== Metabolites detected in the intestinal contents of farmed Acrossocheilus fasciatus ==

Acrossocheilus fasciatus is a freshwater cyprinid fish from southern China that is farmed for food. Fish were raised in four systems: ponds, rice fields, round buckets and water troughs. Their intestinal contents were collected at dissection, extracted with aqueous methanol and surveyed by untargeted liquid chromatography–mass spectrometry. The contents of the gut lumen combine digested feed, host secretions such as bile, and products of the resident microbes.

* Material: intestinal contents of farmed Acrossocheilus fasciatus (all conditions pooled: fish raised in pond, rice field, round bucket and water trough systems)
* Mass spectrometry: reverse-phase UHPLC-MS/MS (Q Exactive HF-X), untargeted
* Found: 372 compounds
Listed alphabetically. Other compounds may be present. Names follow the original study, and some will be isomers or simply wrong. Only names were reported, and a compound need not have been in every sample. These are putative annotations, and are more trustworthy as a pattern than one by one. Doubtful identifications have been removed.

1,3-Diaminopropane; 2-Hydroxyglutaric acid; 2-Hydroxyisocaproic acid; 3-Methyl-2-oxovaleric acid; 3-Ureidopropionic acid; 4-Hydroxyphenyllactic acid; 4-Hydroxyphenylpyruvic acid; 4-Pyridoxic acid; 5b-Cyprinol sulfate; 9-HODE; Adenine; Agmatine; Ala-Ala; Ala-Asn; Ala-Gln; Ala-Glu; Ala-Gly; Ala-Ile; Ala-Leu; Ala-Lys; Ala-Met; Ala-Phe; Ala-Pro; Ala-Ser.
Ala-Thr; Ala-Trp; Ala-Tyr; Ala-Val; Alanine; Arachidonic acid; Arg-Ala; Arg-Gly; Arg-Ile; Arg-Leu; Arg-Phe; Arg-Pro; Arg-Ser; Arg-Tyr; Arg-Val; Asn-His; Asn-Ile; Asn-Leu; Asn-Lys; Asn-Met; Asn-Phe; Asn-Trp; Asn-Tyr; Asn-Val.
Asp-Ala; Asp-Glu; Asp-Leu; Asp-Met; Asp-Phe; Asp-Pro; Asp-Ser; Asp-Thr; Asp-Tyr; Asparagine; Aspartic acid; Azelaic acid; Benzoic acid; Cadaverine; CAR 10:0; CAR 12:0; CAR 14:0; CAR 18:1; CAR 18:2; CAR 2:0; CAR 3:0; CAR 6:0; CAR 8:0; Carnitine.
Carnosine; Cholic acid; Choline; Citric acid; Citrulline; Cortisol; Creatine; Cyclo(Leu-Pro); Cystine; Cytosine; Deoxycytidine; Deoxyguanosine; Deoxyinosine; Deoxyuridine; EPA; gamma-Glu-Gln; gamma-Glu-Gly; gamma-Glu-Tyr; Gln-Ala; Gln-Asp; Gln-Gln; Gln-Glu; Gln-Ile; Gln-Leu.
Gln-Met; Gln-Phe; Gln-Thr; Gln-Trp; Gln-Tyr; Gln-Val; Glu-Ala; Glu-Arg; Glu-Asn; Glu-Glu; Glu-His; Glu-Ile; Glu-Leu; Glu-Met; Glu-Phe; Glu-Thr; Glu-Trp; Glu-Tyr; Glu-Val; Gluconic acid; Glutamic acid; Glutamine; Gly-Arg; Gly-Asn.
Gly-Asp; Gly-Gln; Gly-His; Gly-Ile; Gly-Leu; Gly-Lys; Gly-Met; Gly-Phe; Gly-Pro; Gly-Ser; Gly-Thr; Gly-Tyr; Gly-Val; Glycerophosphocholine; Glycerophosphoethanolamine; Glycerophosphoinositol; Guanine; Guanosine; His-Gln; His-Leu; His-Pro; His-Val; Histamine; Histidine.
Hypoxanthine; Ile-Ala; Ile-Arg; Ile-Asp; Ile-Gln; Ile-Glu; Ile-Gly; Ile-His; Ile-Ile; Ile-Leu; Ile-Lys; Ile-Met; Ile-Phe; Ile-Pro; Ile-Thr; Ile-Trp; Ile-Tyr; Ile-Val; Indole-3-carboxaldehyde; Inosine; Inositol; Isocitric acid; Ketoleucine; Kynurenine.
Leu-Ala; Leu-Arg; Leu-Asn; Leu-Glu; Leu-Gly; Leu-His; Leu-Ile; Leu-Leu; Leu-Met; Leu-Phe; Leu-Pro; Leu-Ser; Leu-Thr; Leu-Trp; Leu-Tyr; Leu-Val; LPC 14:0; LPC 15:0; LPC 16:0; LPC 16:1; LPC 17:0; LPC 18:0; LPC 18:1; LPC 18:2.
LPC 18:3; LPC 20:2; LPC 20:3; LPC 20:4; LPC 22:4; LPC 22:6; LPC O-16:0; LPC O-18:1; LPE 16:0; LPE 16:1; LPE 18:0; LPE 18:1; LPE 18:2; LPE 20:5; LPE 22:6; LPE P-16:0; LPE P-18:0; LPI 16:0; LPI 18:1; LPI 20:4; Lys-Ala; Lys-Gln; Lys-Glu; Lys-Gly.
Lys-Ile; Lys-Phe; Lys-Pro; Lys-Ser; Lys-Thr; Lysine; Malic acid; Met-Gln; Met-Glu; Met-Gly; Met-Ile; Met-Leu; Met-Met; Met-Phe; Met-Pro; Met-Ser; Met-Thr; Met-Trp; Met-Val; Methionine; Methionine sulfoxide; MG 16:0; MG 18:1; N-Acetylalanine.
N-Acetylaspartic acid; N-Acetylglutamic acid; N-Acetylhistidine; N-Acetylleucine; N-Acetylmethionine; N-Acetylornithine; N-Acetylphenylalanine; N-Acetyltryptophan; N-Acetyltyrosine; N-Acetylvaline; N2-Acetyllysine; N2-Acetylornithine; N6,N6,N6-Trimethyllysine; Nicotinamide; Nicotinic acid; Pantothenic acid; PC 34:2; Phe-Ala; Phe-Arg; Phe-Asn; Phe-Asp; Phe-Gln; Phe-Glu; Phe-Gly.
Phe-Ile; Phe-Leu; Phe-Lys; Phe-Phe; Phe-Pro; Phe-Thr; Phe-Val; Phenethylamine; Phenylalanine; Phenyllactic acid; Pipecolic acid; Pro-Arg; Pro-Asn; Pro-Asp; Pro-Gln; Pro-Glu; Pro-Gly; Pro-His; Pro-Hyp; Pro-Pro; Pro-Ser; Pro-Thr; Pro-Tyr; Pro-Val.
Proline; Putrescine; Riboflavin; Ser-Ala; Ser-Gln; Ser-Glu; Ser-Gly; Ser-His; Ser-Ile; Ser-Leu; Ser-Lys; Ser-Met; Ser-Phe; Ser-Pro; Ser-Thr; Ser-Trp; Ser-Tyr; Ser-Val; Serine; Sphingosine; Succinic acid; Taurine; Thr-Ala; Thr-Asp.
Thr-Gln; Thr-Glu; Thr-His; Thr-Ile; Thr-Leu; Thr-Lys; Thr-Met; Thr-Phe; Thr-Pro; Thr-Ser; Thr-Thr; Thr-Trp; Thr-Tyr; Thr-Val; Threonic acid; Threonine; Thymine; Trp-Ala; Trp-Asn; Trp-Asp; Trp-Gln; Trp-Glu; Trp-Gly; Trp-Ile.
Trp-Leu; Trp-Phe; Trp-Pro; Trp-Ser; Trp-Thr; Tryptophan; Tyr-Ala; Tyr-Glu; Tyr-Ile; Tyr-Leu; Tyr-Phe; Tyr-Pro; Tyr-Thr; Tyr-Trp; Tyr-Val; Tyrosine; UMP; Val-Ala; Val-Asn; Val-Asp; Val-Gln; Val-Glu; Val-Gly; Val-His.
Val-Ile; Val-Leu; Val-Met; Val-Phe; Val-Pro; Val-Ser; Val-Trp; Val-Tyr; Val-Val; Valine; Xanthine; Xanthosine.

Short peptides make up much of the list, as expected for partly digested protein in the gut lumen, alongside free amino acids, acylcarnitines, lysophospholipids and nucleosides. 5b-Cyprinol sulfate, the characteristic bile salt of cyprinid fish, was detected. The dipeptide assignments rest on mass and fragmentation alone, so residue order and leucine versus isoleucine are not firmly established.